Metabolites detected in liver of mice fed a control diet

Livers were collected from mice kept on a standard control diet. They served as the reference group in a study of high-fat-diet-induced fatty liver and its modulation by the edible mushroom Hypsizygus marmoreus. Polar metabolites and lipids were extracted and profiled by untargeted hydrophilic-interaction LC-MS/MS.

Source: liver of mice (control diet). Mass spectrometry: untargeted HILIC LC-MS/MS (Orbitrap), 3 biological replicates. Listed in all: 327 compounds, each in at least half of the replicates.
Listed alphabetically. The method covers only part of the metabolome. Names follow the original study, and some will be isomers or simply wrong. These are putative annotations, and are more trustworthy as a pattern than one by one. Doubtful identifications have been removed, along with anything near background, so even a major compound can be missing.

1,5-Anhydroglucitol
1-Methylguanine
1-Methylguanosine
1-Methylhistamine
1-Methylhistidine
2-Aminoadipic acid
2-Aminobutyric acid
2-Hydroxy-3-methylbutyric acid
2-Hydroxybutyric acid
2-Hydroxyglutaric acid
2-Oxoglutaric acid
3-Hydroxyisovaleric acid
3-Methylhistidine
3-Phosphoglyceric acid
3-Ureidopropionic acid
4'-Phosphopantothenic acid
4-Acetamidobutanoic acid
4-Guanidinobutanoic acid
4-Hydroxyproline
5'-Methylthioadenosine
Acetylglycine
Adenine
Adenosine
ADMA
ADP
ADP-ribose
Ala-Ala
Ala-Asp
Ala-Gln
Ala-Gly
Ala-Ile
Ala-Leu
Ala-Lys
Ala-Met
Ala-Phe
Ala-Pro
Ala-Thr
Ala-Tyr
Alanine
Allantoin
alpha-Linolenic acid
alpha-Tocopherol
AMP
Anserine
Arachidonic acid
Arg-Ala
Arg-Asn
Arg-Asp
Arg-Gly
Arg-Leu or Leu-Arg
Arg-Phe
Arg-Pro
Arg-Ser
Arg-Thr
Arg-Tyr
Arginine
Argininosuccinic acid
Asn-Gly
Asn-Ser
Asparagine
Aspartic acid
beta-Muricholic acid
Betaine
Biopterin
cAMP
Capric acid
Caproic acid
Caprylic acid
CAR 10:0
CAR 10:1
CAR 12:0
CAR 12:1
CAR 14:0
CAR 14:1
CAR 14:2
CAR 16:0
CAR 16:1
CAR 18:1
CAR 18:2
CAR 20:4
CAR 2:0
CAR 3:0
CAR 4:0
CAR 4:0;OH
CAR 5:0
CAR 6:0
CAR 8:0
Carnitine
Carnosine
CDP-choline
CDP-ethanolamine
Cer 18:0;O2/16:0
Cer 18:1;O2/16:0
Cholesterol sulfate
Choline
Citric acid
CMP
Creatine
Creatinine
CTP
Cystathionine
Cysteine-glutathione disulfide
Cytidine
Dehydroascorbic acid
Deoxycholic acid or Hyodeoxycholic acid
Deoxyguanosine
Deoxyinosine
Deoxyuridine
Dephospho-CoA
DG 18:2_18:2
Dihydrouracil
Dihydroxyacetone phosphate
Dimethylglycine
EPA
Ergothioneine
FA 20:1
FA 20:2
FA 22:4
FA 22:6
FAD
FMN
Fructose 1,6-bisphosphate
Fumaric acid
GABA
gamma-Glu-Cys
gamma-Glu-Glu
GDP-fucose
GDP-mannose
Gln-Glu
Gln-Ser
Gln-Thr
Glu-Ala
Glu-Arg
Glu-Asp
Glu-Leu
Glu-Thr
Gluconic acid
Glucosamine
Glucose 1-phosphate
Glucose 6-phosphate
Glucuronic acid
Glutamic acid
Glutamine
Glutarylcarnitine
Glutathione
Glutathione disulfide
Gly-Arg
Gly-Asn
Gly-Gly
Gly-His
Gly-Leu
Gly-Lys
Gly-Met
Gly-Pro
Gly-Ser
Gly-Val
Glyceric acid
Glycerol 3-phosphate
Glycerophosphoethanolamine
Glycine
Glycocholic acid
Glycolic acid
GMP
Guanidoacetic acid
Guanine
Guanosine
HexCer 18:1;O2/16:0
Hippuric acid
His-Ala
His-Glu
His-Leu
His-Phe
His-Pro
His-Ser
His-Val
Histamine
Histidine
Hypotaurine
Hypoxanthine
Ile-Leu
Ile-Phe
Ile-Pro
Ile-Tyr
Indolelactic acid
Indoxyl sulfate
Inosine
Isoleucine
Isovaleric acid
Isovalerylglycine
Ketoleucine or 3-Methyl-2-oxovaleric acid
Kynurenic acid
Lactic acid
Lauric acid
Leucine
LPA 16:0
LPC 14:0
LPC 15:0
LPC 16:0
LPC 16:1
LPC 17:0
LPC 17:1
LPC 18:1
LPC 18:2
LPC 20:0
LPC O-16:0
LPC O-18:1
LPC P-16:0
LPE 18:1
LPE P-16:0
LPE P-18:0
LPE P-18:1
LPI 18:0
LPI 18:2
LPI 20:4
LPS 18:0
LPS 18:1
Lysine
Malic acid
Maltose
Methionine
Methionine sulfoxide
Methylimidazoleacetic acid
Myristic acid
N-Acetylalanine
N-Acetylarginine
N-Acetylaspartic acid
N-Acetylglucosamine
N-Acetylglucosamine 6-phosphate
N-Acetylglutamic acid
N-Acetylneuraminic acid
N-Glycolylneuraminic acid
N1-Methyl-2-pyridone-5-carboxamide
N6,N6,N6-Trimethyllysine
N6-Acetyllysine
NAD+
Nicotinamide
Nicotinic acid
Oleic acid
Ophthalmic acid
Ornithine
Orotic acid
Palmitic acid
Palmitoleic acid
Palmitoylethanolamide
Pantothenic acid
PC 14:0_16:0
PC 16:0_18:1
PC 16:0_20:4
PC 16:0_20:5
PC 18:0_18:1
PC 18:0_18:2
PC 18:1_18:1
PC 38:4
PC 38:6
PC O-16:0/18:1
PC O-16:0_22:6
PC P-18:0/20:4
PC P-18:0/22:6
PE 16:0_16:1
PE 16:0_18:2
PE 16:0_20:4
PE 18:0_18:2
PE 18:0_20:4
PE 18:1_20:4
PE 34:2
PE P-16:0/22:6
PE P-16:0_20:4
PE P-18:0/20:4
PE P-18:0/22:6
Pentadecanoic acid
PG 16:0_18:1
Phe-Ala
Phe-Gly
Phenylalanine
Phosphate
Phosphocholine
Phosphoethanolamine
Pro-Hyp
Proline
PS 16:0_20:4
PS 18:0_20:4
PS 18:0_22:6
Pseudouridine
Pyridoxamine 5'-phosphate
Pyroglutamic acid
Pyrophosphate
Pyruvic acid
Riboflavin
Ribulose 5-phosphate
S-Adenosylhomocysteine
S-Adenosylmethionine
Saccharopine
Serine
SM 18:1;O2/14:0
SM 18:1;O2/18:0
SM 18:1;O2/18:1
SM 18:1;O2/20:0
SM 18:1;O2/22:0
SM 18:1;O2/24:1
SM 34:1;O2
Sphinganine
Sphingosine
Stearic acid
Taurine
Tauro-beta-muricholic acid
Taurocholic acid
Taurodeoxycholic acid
Taurolithocholic acid
TG 16:0_16:0_18:1
Thiamine
Thiamine monophosphate
Thiamine pyrophosphate
Threonine
Thymidine
Trimethylamine N-oxide
Tryptophan
Tyrosine
UDP-glucose
UDP-glucuronic acid
UDP-N-acetylglucosamine
UMP
Uracil
Uric acid
Uridine
Valine
Xanthine
Xanthosine

The list reflects hepatic metabolism: urea cycle intermediates such as argininosuccinic acid, ornithine and arginine appear alongside a broad series of acylcarnitines and taurine-conjugated bile acids, including the rodent-typical tauro-beta-muricholic acid. The list is not ranked by amount. Liver holds blood, so some plasma-borne metabolites will be included.